== Metabolites detected in the uterus of Kunming White mice on day 1 of pregnancy ==

Uterine tissue was collected from outbred mice on the day a vaginal plug was found after mating with fertile males. The tissue was homogenized in methanol–water, and the extract was derivatized with methyl chloroformate and analysed by gas chromatography–mass spectrometry, which mainly captures amino acids, organic acids and free fatty acids.

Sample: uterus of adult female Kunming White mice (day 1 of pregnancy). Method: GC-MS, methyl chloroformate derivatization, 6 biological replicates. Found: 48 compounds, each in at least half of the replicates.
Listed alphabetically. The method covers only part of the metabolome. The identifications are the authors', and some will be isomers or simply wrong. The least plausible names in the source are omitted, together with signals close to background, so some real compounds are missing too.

2-Aminoadipic acid
2-Aminobutyric acid
Adrenic acid
Alanine
Arachidic acid
Arachidonic acid
Asparagine
Aspartic acid
beta-Alanine
cis-Aconitic acid
Citric acid
Creatinine
Cysteine
Dihomo-gamma-linolenic acid
Docosahexaenoic acid
Docosapentaenoic acid
EPA
Fumaric acid
GABA
gamma-Linolenic acid
Glutamic acid
Glutaric acid
Glutathione
Glycine
Heptadecanoic acid
Histidine
Isoleucine
Lactic acid
Lauric acid
Leucine
Linoleic acid
Lysine
Malic acid
Methionine
Myristic acid
Nicotinic acid
Ornithine
Palmitoleic acid
Pentadecanoic acid
Phenylalanine
Proline
Pyroglutamic acid
Serine
Stearic acid
Succinic acid
Threonine
Tyrosine
Valine

Besides amino acids and tricarboxylic acid cycle intermediates, the tissue yields glutathione and a range of long-chain polyunsaturated fatty acids, among them arachidonic, adrenic, docosapentaenoic and docosahexaenoic acids, as expected for a membrane-rich tissue. Palmitoleic acid and nicotinic acid are also detected. The list is not ranked.